## Metabolites in rectal contents of Holstein dairy cows at calving, positive-mode LC-MS

Rectal contents were collected on the day of calving from Holstein cows fed a basal total mixed ration without supplemental chromium for the three weeks before calving. They were the control arm of a trial testing prepartum chromium propionate, a trivalent chromium feed additive thought to improve insulin sensitivity around calving. The samples were extracted with cold methanol and surveyed by untargeted reversed-phase LC-MS/MS in positive ion mode.

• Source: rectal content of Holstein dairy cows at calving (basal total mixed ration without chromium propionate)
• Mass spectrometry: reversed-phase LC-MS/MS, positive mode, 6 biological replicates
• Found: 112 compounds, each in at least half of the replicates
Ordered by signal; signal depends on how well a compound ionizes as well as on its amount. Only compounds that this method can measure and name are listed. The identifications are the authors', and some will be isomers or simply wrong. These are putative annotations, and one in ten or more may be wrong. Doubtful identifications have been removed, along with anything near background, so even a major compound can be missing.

Rank	Molecule
1	Guanine
2	Phenylalanine
3	Xanthine
4	Uracil
5	7-Ketolithocholic acid
6	Nicotinic acid
7	Tyrosine
8	Valine
9	Thymine
10	Methionine
11	Leu-Pro
12	Proline
13	Cytosine
14	Glutamic acid
15	Deoxyadenosine
16	Creatinine
17	Choline
18	Deoxyguanosine
19	Pipecolic acid
20	Citrulline
21	Sphinganine
22	Lysine
23	Ala-Pro
24	Betaine
25	7-Methylguanine
26	Pantothenic acid
27	Threonine
28	Urocanic acid
29	Palmitoylethanolamide
30	Inosine
31	Arginine
32	Phe-Pro
33	Spermidine
34	Tyramine
35	(R)-Equol
36	Indole-3-acetic acid
37	LPC 18:2
38	Carnitine
39	Pyroglutamic acid
40	Trigonelline
41	Oleoyl ethanolamide
42	Gly-Leu
43	Gly-Pro
44	Maltose
45	gamma-Glu-Leu
46	Phytosphingosine
47	CAR 18:0
48	Pyridoxal
49	GABA
50	Xanthurenic acid
51	2-Aminoadipic acid
52	Daidzein
53	3'-AMP
54	Asp-Phe
55	Glutamine
56	1-Methyladenosine
57	Val-Pro
58	CAR 3:0
59	4-Guanidinobutanoic acid
60	Serine
61	Ala-Ile
62	CAR 18:1
63	Ala-Tyr
64	gamma-Glu-Met
65	MG 18:1
66	3-Methylcrotonylglycine
67	4-Hydroxybenzaldehyde
68	Deoxyuridine
69	Gly-Tyr
70	Phenylacetylglycine
71	gamma-Glu-Tyr
72	Gly-Val
73	Sphingosine
74	Tryptamine
75	1-Methyladenine
76	Deoxycytidine
77	Kynurenine
78	7-Methylguanosine
79	Cyclo(Pro-Tyr)
80	Pyridoxamine
81	Isocaproic acid
82	Indolelactic acid
83	Hippuric acid
84	Indoleacrylic acid
85	CAR 16:0
86	1-Methylhistidine
87	MG 16:0
88	2-Methylbutyrylcarnitine
89	Cer 18:1;O2/16:0
90	alpha-Tocopherol
91	LPC 18:1
92	CAR 6:0
93	Ala-Trp
94	Asparagine
95	N-Acetylputrescine
96	Gluconic acid
97	1-Methylxanthine
98	Ala-Lys
99	Histamine
100	Phe-Phe
101	DG 16:0_18:2
102	CMP
103	gamma-Tocopherol
104	Cadaverine
105	Asp-Glu
106	Ornithine
107	PC 16:1_18:2
108	Cholesterol
109	MG 18:0
110	Myristic acid
111	LPC 16:1
112	dAMP

Free amino acids, nucleobases such as guanine, xanthine and uracil, and many short dipeptides make up much of the list, consistent with protein and nucleic acid breakdown in the hindgut. The isoflavone daidzein appears alongside equol, which gut microbes produce from daidzein in ruminants. 7-Ketolithocholic acid, a bacterially modified bile acid, is among the more intense signals.